== Small molecules in root exudates of untreated Zostera marina (eelgrass) microcosms ==

Eelgrass (Zostera marina) was grown in microcosms with no added bacteria or thiosulfate. The solution around its roots was frozen, freeze-dried, extracted and surveyed by reversed-phase liquid chromatography–mass spectrometry in negative ion mode. Root exudates are the compounds that plants release into their rhizosphere, where they can feed or signal to sediment microbes, including the sulfur-cycling bacteria that seagrass health depends on.

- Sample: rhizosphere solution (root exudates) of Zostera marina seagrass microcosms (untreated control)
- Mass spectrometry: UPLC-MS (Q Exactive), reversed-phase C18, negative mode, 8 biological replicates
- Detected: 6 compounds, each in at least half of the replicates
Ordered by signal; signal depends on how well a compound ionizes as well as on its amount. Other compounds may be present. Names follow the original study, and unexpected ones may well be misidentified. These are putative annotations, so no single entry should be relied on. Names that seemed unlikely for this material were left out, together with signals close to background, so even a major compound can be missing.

Rank	Compound
1	Azelaic acid
2	Glutaric acid
3	4-Hydroxyphenylpyruvic acid
4	Nicotinamide
5	Gallic acid
6	Adenine

The dicarboxylic acids azelaic and glutaric acid lead the list, followed by the tyrosine-pathway intermediate 4-hydroxyphenylpyruvic acid, nicotinamide, the phenolic acid gallic acid and adenine. Azelaic acid is known in land plants as a defence-signalling compound, but it also forms when fatty acids are oxidised, so its source here is uncertain. These controls come from two separate microcosm experiments.